**Metabolites in methanol extracts of fresh Curcuma longa cv. Alleppey Supreme rhizome (positive-mode LC-MS)**

Fresh rhizomes of the turmeric cultivar Alleppey Supreme were ground under liquid nitrogen and extracted with methanol. The extracts were profiled by reversed-phase LC-MS in positive ion mode, and compounds were named by matching masses and fragment spectra to libraries and literature. Turmeric rhizomes are known for curcuminoids, the yellow diarylheptanoid pigments, and for sesquiterpenoids such as the turmerones.

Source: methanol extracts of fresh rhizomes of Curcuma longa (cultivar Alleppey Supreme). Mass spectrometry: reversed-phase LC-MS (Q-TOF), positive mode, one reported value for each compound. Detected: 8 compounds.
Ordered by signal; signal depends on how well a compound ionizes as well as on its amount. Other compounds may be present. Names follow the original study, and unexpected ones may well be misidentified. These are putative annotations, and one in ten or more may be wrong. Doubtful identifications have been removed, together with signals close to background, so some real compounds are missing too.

| rank | molecule |
| --- | --- |
| 1 | Curcumin |
| 2 | Demethoxycurcumin |
| 3 | Bisdemethoxycurcumin |
| 4 | 7-(4-Hydroxy-3,5-dimethoxyphenyl)-1-(4-hydroxy-3-methoxyphenyl)hepta-4,6-dien-3-one |
| 5 | Curlone |
| 6 | 1,7-Bis(4-hydroxy-3-methoxyphenyl)-1,4,6-heptatrien-3-one |
| 7 | Chavicol |
| 8 | Curcumenol |

Among the named compounds, the three classic curcuminoids rank in the expected order, with curcumin well ahead of demethoxycurcumin and bisdemethoxycurcumin, and two further diarylheptanoids follow. The sesquiterpenoids curlone and curcumenol and the phenylpropanoid chavicol complete the list. The list is not exhaustive, and many features of the extract were not identified.